**Metabolites detected in mouse MC3T3-E1 pre-osteoblasts by positive-mode HILIC LC-MS**

Mouse MC3T3-E1 pre-osteoblasts were transfected with either a control siRNA or an siRNA that knocks down connexin 43 (Gja1). Connexin 43 forms the gap junctions through which osteoblasts exchange small molecules and signals. This list pools both conditions and names the compounds annotated in positive ion mode from whole-cell methanol/acetonitrile/water extracts, without amounts.

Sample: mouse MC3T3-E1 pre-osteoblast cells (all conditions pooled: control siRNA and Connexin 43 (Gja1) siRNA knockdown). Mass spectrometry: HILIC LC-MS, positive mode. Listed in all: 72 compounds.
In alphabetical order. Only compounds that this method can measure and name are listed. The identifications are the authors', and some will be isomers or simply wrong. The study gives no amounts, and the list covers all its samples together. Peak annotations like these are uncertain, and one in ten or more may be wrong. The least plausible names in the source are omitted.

1-Methyladenosine; 2-Methylbutyrylcarnitine; 3-Hydroxyisovalerylcarnitine; 5'-Methylthioadenosine; Adenosine; ADMA; ADP; AMP; Arginine; Asparagine; CAR 2:0; CAR 3:0; Carnitine; CDP-choline; Cer 18:1;O2/16:0; Cholesterol; Choline; Citrulline; Creatinine.
Glutamine; Glutathione disulfide; Glycerophosphocholine; Glycerophosphoinositol; Glycine; Guanidoacetic acid; Histidine; Inosine; Leucine; LPC 14:0; LPC 16:0; LPC 16:1; LPC 18:1; LPC 18:2; LPC 20:4; LPE 20:4; LPE 22:4; LPI 18:0; Lysine.
Methionine; N-Acetylputrescine; N1-Acetylspermidine; NAD+; Nicotinamide; Ophthalmic acid; Pantothenic acid; PC 14:0_16:0; PC 14:0_16:1; PC 14:0_18:1; PC 14:0_18:2; PC 16:0_16:0; PC 16:0_22:4; PC 16:0_22:5; PC 18:0_22:5; PC 18:1_22:5; PC 18:1_22:6; PC P-16:0/16:0; PC P-18:1/16:0.
PC P-18:1/18:2; PE 16:0_18:2; PE 16:0_22:5; Phosphocholine; Phosphocreatine; S-Adenosylmethionine; SM 18:0;O2/16:0; SM 18:1;O2/14:0; SM 18:1;O2/16:0; SM 18:1;O2/18:0; SM 18:1;O2/18:1; SM 18:1;O2/20:0; SM 18:1;O2/22:0; Sphinganine; Valine.

Membrane lipids make up much of the list: phosphatidylcholines including plasmalogen species, lysophosphatidylcholines and a range of sphingomyelins. Alongside them are choline-pathway intermediates (choline, phosphocholine, CDP-choline, glycerophosphocholine). Also annotated are short-chain acylcarnitines with carnitine, and the creatine-pathway compounds guanidoacetic acid, phosphocreatine and creatinine. Lipid annotations rest on accurate mass and fragmentation, so the exact chain positions are tentative.